Title: Phospholipids and fatty acids in human NCI-H460 lung cancer cells carrying a control shRNA (negative-ion lipidomics)

Human NCI-H460 non-small-cell lung cancer cells expressing a non-targeting control short hairpin RNA were extracted with methyl tert-butyl ether and methanol and profiled by targeted lipidomics. A triple-quadrupole instrument measured predefined lipid species by multiple reaction monitoring in negative-ion mode, which suits acidic phospholipids and free fatty acids. These cells are the control for a study of TM9SF2, a membrane protein that regulates PD-L1 trafficking and whose disruption is linked to ceramide and glycosphingolipid metabolism.

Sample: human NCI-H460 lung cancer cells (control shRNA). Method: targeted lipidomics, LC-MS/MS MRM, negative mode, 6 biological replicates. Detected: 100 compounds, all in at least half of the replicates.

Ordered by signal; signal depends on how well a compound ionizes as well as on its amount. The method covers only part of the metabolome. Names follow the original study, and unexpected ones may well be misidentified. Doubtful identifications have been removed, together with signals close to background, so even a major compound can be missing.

• PC 16:0_18:1
• PE 18:1_18:1
• PC 18:1_18:1
• PS 18:0_18:1
• PE 16:0_18:1
• Stearic acid
• PE 18:0_22:5
• FA 18:1
• PC 16:0_16:0
• PC 14:0_18:1
• PI 18:1_18:1
• PC 17:0_18:1
• PE 18:0_22:6
• PE 16:1_18:1
• PE 18:0_18:2
• PE 18:0_20:4
• PI 18:0_18:1
• PE 18:1_18:2
• PC 14:0_16:0
• PS 18:0_22:6
• PI 18:0_20:4
• PE 18:1_22:5
• Palmitic acid
• PS 18:1_18:1
• PS 18:0_22:5
• PG 18:0_18:1
• FA 20:1
• PI 18:0_20:3
• PC 16:0_20:4
• PI 16:0_18:1
• PG 18:1_18:1
• PE 18:1_22:6
• PG 16:0_18:1
• PC 18:1_22:6
• PI 18:0_18:2
• FA 24:1
• LPG 18:1
• PE 16:0_20:4
• PE 16:0_16:1
• PE O-18:1_20:4
• FA 20:2
• PC 16:0_22:5
• PI 18:1_20:4
• FA 22:6
• Myristic acid
• PE 18:1_20:3
• PE 16:0_18:2
• PE O-16:1_20:4
• PE 16:0_22:5
• PC 18:0_20:4
• FA 22:5
• PC 18:1_20:4
• PS 16:0_18:1
• PE 16:1_18:0
• FA 20:4
• PE O-16:1_22:5
• PC 14:0_16:1
• PE 16:0_16:0
• PI 18:0_22:5
• PI 18:0_22:4
• PC 16:0_20:3
• PE O-18:2_22:5
• PE 18:0_20:3
• PE 16:0_22:6
• PE O-18:2_22:6
• PG 16:1_18:1
• LPA 16:0
• PI 16:1_18:1
• PG 16:0_16:0
• FA 18:2
• PC 18:0_22:6
• PE O-16:1_22:6
• Pentadecanoic acid
• LPI 18:0
• PS 18:0_18:2
• PE O-18:1_16:0
• Heptadecanoic acid
• Behenic acid
• PG 18:1_18:2
• PI 18:1_18:2
• FA 22:4
• LPS 18:1
• PE O-16:0_20:4
• PS 18:0_20:3
• Lignoceric acid
• PE O-16:1_20:3
• PE O-18:1_18:2
• LPG 16:0
• PI 16:0_18:2
• PE 18:1_20:4
• PE 16:0_22:4
• LPS 18:0
• PE O-16:0_22:6
• PI 16:0_20:4
• PS 18:0_22:4
• PI 16:0_18:0
• FA 20:5
• PG 16:1_18:0
• PS 18:0_20:4
• PI 16:0_16:1

Phosphatidylcholine and phosphatidylethanolamine species carrying oleate (18:1) lead the list, with PC 16:0_18:1, PE 18:1_18:1 and PC 18:1_18:1 well ahead of the rest. Polyunsaturated PE species with 22:5, 22:6 and 20:4 chains and several ether-linked PE species are also detected, alongside phosphatidylserine, phosphatidylinositol and phosphatidylglycerol. Free stearic, oleic and palmitic acids are among the more intense free fatty acids.